Title: Lipids identified in human iPSC-derived cortical organoids by positive-mode lipidomics

Human induced pluripotent stem cells were grown into cortical organoids, which model early development of the cerebral cortex. Organoids were collected on day 36, either untreated or after exposure to a 1:1:1 mixture of bisphenol S, bisphenol E and bisphenol AF, which are analogues that have replaced bisphenol A in many products. Lipids were profiled by reverse-phase liquid chromatography with mass spectrometry in positive ion mode, and the names are reported for all organoids together.

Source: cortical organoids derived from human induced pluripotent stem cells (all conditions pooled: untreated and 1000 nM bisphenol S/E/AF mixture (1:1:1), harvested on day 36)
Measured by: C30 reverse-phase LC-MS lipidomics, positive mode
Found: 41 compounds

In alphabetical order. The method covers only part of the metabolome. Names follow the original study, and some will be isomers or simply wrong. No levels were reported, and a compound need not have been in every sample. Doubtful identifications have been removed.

CAR 14:0
CAR 16:0
CAR 16:1
CAR 18:1
CAR 18:2
Coenzyme Q10
DG 16:0_18:0
DG 18:0_18:0
DG 18:0_20:4
DG 18:1_18:1
LPC 16:0
LPC 16:1
LPC 18:0
LPC 18:1
PC 16:0_18:2
PC 16:0_22:6
PC 18:0_22:6
PC 18:1_22:6
PC O-16:0_18:1
PE 16:1_18:0
PE 16:1_18:1
PE P-16:0_16:1
PE P-16:0_18:1
PE P-16:0_20:3
PE P-16:0_22:6
PE P-18:0_20:4
PE P-18:0_22:6
PE P-18:1_18:2
PE P-18:1_22:5
PE P-18:1_22:6
SM 18:1;O2/18:1
SM 18:1;O2/22:0
SM 18:1;O2/22:1
SM 18:1;O2/24:0
SPB 18:0;O2
SPB 18:1;O2
TG 16:0_16:0_16:0
TG 16:0_16:0_18:1
TG 16:1_18:1_18:2
TG 18:1_18:2_18:2
TG 18:1_18:2_20:4

Positive mode captures neutral and cationic lipids missed in negative mode, such as acylcarnitines, diacylglycerols, triacylglycerols, coenzyme Q10 and the free sphingoid bases sphingosine and sphinganine. Diacylglycerols are of interest in this system because they act as signalling lipids that activate protein kinase C. Several plasmalogen PE species with polyunsaturated chains are also present, and no amounts are reported, only names.